**Cer 42:0**

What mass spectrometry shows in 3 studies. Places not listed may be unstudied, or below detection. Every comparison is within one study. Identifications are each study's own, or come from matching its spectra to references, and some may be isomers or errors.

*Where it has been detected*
breast cancer cell lines (Homo sapiens) | 1 study
blood plasma (Homo sapiens) | 1 study
blood serum (Homo sapiens) | 1 study